## Small molecules in human acute skin wound edge at day seven versus day one after injury

Wound-edge biopsies from punch wounds on the lower leg of healthy volunteers over 60 were compared between days 7 and 1 after injury. This spans the move from the early inflammatory phase to the proliferative phase of healing.

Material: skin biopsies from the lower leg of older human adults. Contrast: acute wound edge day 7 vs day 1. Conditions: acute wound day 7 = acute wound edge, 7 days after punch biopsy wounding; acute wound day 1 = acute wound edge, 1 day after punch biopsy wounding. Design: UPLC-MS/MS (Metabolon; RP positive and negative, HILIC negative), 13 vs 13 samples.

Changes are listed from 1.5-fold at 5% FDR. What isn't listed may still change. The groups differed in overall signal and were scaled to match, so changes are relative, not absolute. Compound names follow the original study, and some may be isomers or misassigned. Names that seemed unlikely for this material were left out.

Of 612 compounds tested, 85 were higher and 13 lower in “acute wound day 7” than in “acute wound day 1”.

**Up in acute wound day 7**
compound	factor	same direction in
Stearoyl ethanolamide	11×	13/13
Oleoyl ethanolamide	7.4×	12/13
Oleic acid or Vaccenic acid	6.9×	13/13
Palmitoylethanolamide	6.2×	13/13
FA 12:1	5.9×	13/13
FA 14:2 (tentative)	5.3×	13/13
Palmitoleic acid	5.2×	13/13
CAR 14:1 (tentative)	5×	13/13
EPA	4.8×	13/13
15-HETE	4.8×	12/13
FA 22:2	4.5×	13/13
FA 20:1	4.4×	13/13
CAR 16:1 (tentative)	4.4×	13/13
Mead acid	4.2×	12/13
CAR 18:1;OH	4.2×	13/13
FA 22:1	4.2×	13/13
Linoleic acid	4×	13/13
FA 14:1	4×	13/13
CAR 6:0	3.9×	13/13
Biliverdin	3.9×	13/13
CDP-choline	3.8×	13/13
CAR 12:1	3.7×	13/13
DG 18:1_20:4 (tentative)	3.7×	13/13
FA 20:3	3.6×	13/13
FA 18:3	3.6×	13/13
Linoleoyl ethanolamide	3.6×	12/12
FA 19:1	3.5×	13/13
Palmitoleoyl ethanolamide (tentative)	3.5×	12/12
Docosahexaenoic acid	3.4×	13/13
3-Hydroxydodecanoic acid	3.4×	13/13
Arachidonic acid	3.3×	13/13
CAR 18:1	3.3×	13/13
Quinolinic acid	3.2×	13/13
CAR 18:2 (tentative)	3×	13/13
3-Hydroxydecanoic acid	2.9×	13/13
CAR 16:0	2.9×	13/13
CAR 20:1 (tentative)	2.9×	13/13
CAR 14:0	2.9×	13/13
DG 18:2_18:2 (tentative)	2.8×	13/13
Phenyllactic acid	2.8×	10/11
Cytidine	2.8×	13/13
CAR 17:0 (tentative)	2.8×	13/13
DG 18:1_18:2	2.7×	13/13
FA 22:5	2.7×	13/13
FA 17:1	2.7×	13/13
FA 16:2	2.6×	13/13
FA 16:3	2.6×	13/13
Octadecenedioic acid	2.6×	11/13
DG 34:3 (tentative)	2.5×	11/12
CAR 12:0	2.5×	13/13
13-HODE or 9-HODE	2.4×	12/13
MG 16:1 (tentative)	2.4×	12/13
3'-AMP	2.4×	11/12
Kynurenine	2.4×	13/13
CAR 20:2 (tentative)	2.3×	13/13
N-Acetylarginine	2.3×	12/13
CAR 24:0 (tentative)	2.2×	13/13
CAR 22:5 (tentative)	2.2×	11/11
Nonadecanoic acid	2.2×	12/13
beta-Citrylglutamic acid	2.2×	13/13
Cer 18:0;O2/16:0	2.2×	13/13
CAR 10:0	2.1×	12/13
N-Oleoyl taurine	2.1×	13/13
3-Aminoisobutyric acid	2.1×	12/13
DG 16:1_18:2 (tentative)	2.1×	11/13
CAR 8:0	2.1×	13/13
CAR 20:4	2×	12/13
LPG 18:0	1.9×	11/13
LPI 20:4 (tentative)	1.9×	12/13
Cystathionine	1.8×	13/13
LPG 18:1 (tentative)	1.8×	13/13
MG 18:1	1.8×	12/13
NAD+	1.7×	13/13
Uracil	1.7×	12/13
LPE P-16:0 (tentative)	1.7×	12/13
Deoxyinosine	1.7×	11/13
Palmitic acid	1.7×	11/13
Phosphocreatine	1.6×	12/13
CMP	1.6×	13/13
LPG 18:2 (tentative)	1.5×	13/13
Pro-Hyp	1.5×	10/12
3-Hydroxy-3-methylglutaric acid	1.5×	13/13
Methyl phosphate	1.5×	12/13
Cer 32:1;O2 (tentative)	1.5×	11/13
CAR 18:0	1.5×	12/13

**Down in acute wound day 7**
molecule	factor	same direction in
gamma-Glu-Ala	2.3×	4/4
Ophthalmic acid	2.2×	13/13
Glucose	2.1×	13/13
Suberic acid	2.1×	4/4
LacCer 18:1;O2/16:0	2×	13/13
Tartaric acid	1.8×	11/13
gamma-Glu-Cit (tentative)	1.7×	9/10
Gly-Val	1.7×	12/13
N6-Acetyllysine	1.6×	13/13
3-Hydroxybutyric acid	1.6×	11/13
Mannose	1.6×	2/2
PE P-18:0/18:1	1.5×	13/13
Leu-Gln (tentative)	1.5×	7/7

N-acylethanolamines rise most, with stearoyl, oleoyl and palmitoyl ethanolamide up about 6- to 11-fold. Free fatty acids and long-chain acylcarnitines rise alongside them. Biliverdin rises about fourfold, consistent with breakdown of heme from the early clot.